## Isoliquiritigenin

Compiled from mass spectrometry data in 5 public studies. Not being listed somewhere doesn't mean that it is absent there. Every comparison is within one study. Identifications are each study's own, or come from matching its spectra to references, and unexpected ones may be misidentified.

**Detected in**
root (Glycine max) | 2 studies
root (Medicago sativa) | 2 studies
leaf (Glycine max) | 1 study
seed (Glycine max) | 1 study
stem (Glycine max) | 1 study

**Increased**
roots of field-grown Medicago sativa (alfalfa) on saline-alkali soil | October (5 °C soil, cold acclimation) vs September (20 °C soil), cv. Zhaodong | 11x (n=4)
roots of Stylosanthes guianensis grown in acidic soil | Bradyrhizobium LZ3-2 inoculation vs uninoculated, 60 days in acidic soil | 4.4x (n=3)
roots of alfalfa (Medicago sativa) seedlings | 1 d rewatering after drought vs drought, cultivar Ganon 3 | 2.9x (n=6)
roots of alfalfa (Medicago sativa) seedlings | 1 d rewatering after drought vs drought, cultivar WL168 | 10x (n=6)
roots of alfalfa (Medicago sativa) seedlings | 5 d rewatering after drought vs drought, cultivar WL168 | 6.2x (n=6)

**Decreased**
roots of field-grown Medicago sativa (alfalfa) on saline-alkali soil | cv. Zhaodong vs cv. Blue Moon, September (20 °C soil) | 54x (n=4)
roots of Glycine max plants at 85 days | high-protein low-oil substitution line vs Suinong14 | 1.5x (n=6)
roots of alfalfa (Medicago sativa) seedlings | 7 d drought vs well watered, cultivar WL168 | 3.1x (n=6)
roots of alfalfa (Medicago sativa) seedlings | drought-resistant WL168 vs drought-sensitive Ganon 3, both after 7 d drought | 2.2x (n=6)